## Murideoxycholic acid

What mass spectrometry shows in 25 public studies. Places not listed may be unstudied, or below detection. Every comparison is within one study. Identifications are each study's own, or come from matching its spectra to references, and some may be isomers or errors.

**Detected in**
blood serum (Mus musculus)  7 studies
feces (Mus musculus)  4 studies
cecal contents (Mus musculus)  3 studies
liver (Mus musculus)  3 studies
feces (Homo sapiens)  1 study
colon (Mus musculus)  1 study
intestinal contents (Mus musculus)  1 study
colorectal tumor (Mus musculus)  1 study
gut contents (Mus musculus)  1 study
feces (Rattus norvegicus)  1 study
ileal contents (Rattus norvegicus)  1 study
cecal content (Rattus norvegicus)  1 study
blood serum (Rattus norvegicus)  1 study
blood serum (Sus scrofa)  1 study
jejunal contents (Sus scrofa)  1 study
jejunal contents (Sus scrofa with Limosilactobacillus reuteri)  1 study

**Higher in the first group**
blood serum of 87-week-old female C57BL/6J mice; calorie restriction (fasted overnight) vs ad libitum feeding (not fasted): 3.4× (n=8)
blood serum of 87-week-old female C57BL/6J mice; calorie restriction in two meals (fasted overnight) vs ad libitum feeding (not fasted): 3.7× (n=8)
blood serum of 87-week-old female C57BL/6J mice; 4 h time-restricted feeding (fasted overnight) vs ad libitum feeding (not fasted): 2.8× (n=7)
colorectal tumours of AOM/DSS-treated female C57BL/6J mice; Faecalibacterium prausnitzii plus Peptostreptococcus stomatis vs no bacterial intervention: 7.2× (n=3)
feces of mice; NAFLD-inducing high-fat diet vs normal diet: 4.5× (n=6)
liver of C57BL/6 mice; postnatal day 56 vs postnatal day 21, vehicle-treated: 2.5× (n=6)

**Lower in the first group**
cecal contents of male C57BL/6J mice; high-fat diet vs normal chow, both under normal light/dark cycle: 1.7× (n=6)
cecal content of 7-week-old female C57BL/6 mice; Charles River (hyperparasitemia-susceptible) vs Jackson (resistant) vendor mice: 1.7× (n=6)
colorectal tumours of AOM/DSS-treated female C57BL/6J mice; Peptostreptococcus stomatis vs no bacterial intervention: 15× (n=3)
feces of female C57BL/6J mice; antibiotic treatment vs untreated: quantified only in control (n=8)
liver of male C57BL/6 mice; LPS-induced inflammation vs control: 6.2× (n=6)
liver of adult male C57BL/6J mice; high-fat diet vs standard diet, wild type: 2.1× (n=5)
liver of adult male C57BL/6J mice; high-fat diet vs standard diet, NQO1 transgenic: 2.2× (n=5)